**Targeted metabolites in Thalassiosira pseudonana culture filtrate after 8 h co-culture with Ruegeria pomeroyi (positive ion mode)**

Ruegeria pomeroyi DSS-3, a marine Rhodobacterales bacterium that specializes in small polar molecules, was added to seven-day axenic cultures of the diatom Thalassiosira pseudonana in organic-carbon-free medium. Filtrate collected 8 h after inoculation was derivatized with benzoyl chloride and quantified by targeted LC-MS/MS in positive ion mode. The measured pool is the balance of diatom release, bacterial uptake and any bacterial excretion.

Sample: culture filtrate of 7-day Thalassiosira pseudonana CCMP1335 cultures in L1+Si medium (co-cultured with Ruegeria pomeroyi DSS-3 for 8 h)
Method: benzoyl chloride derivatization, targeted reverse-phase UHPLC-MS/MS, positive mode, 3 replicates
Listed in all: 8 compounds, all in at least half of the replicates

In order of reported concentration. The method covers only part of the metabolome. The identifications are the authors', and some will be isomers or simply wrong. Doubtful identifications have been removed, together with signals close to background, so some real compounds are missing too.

| rank | metabolite |
| --- | --- |
| 1 | Chitobiose |
| 2 | Asparagine |
| 3 | Glutamine |
| 4 | Chitotriose |
| 5 | Ectoine |
| 6 | Adenine |
| 7 | Adenosine |
| 8 | Dethiobiotin |

Chitobiose, asparagine, glutamine and chitotriose lead the quantified compounds. Ectoine, a compatible solute used by many marine microbes to cope with salinity, is detected; in a co-culture it could come from either partner.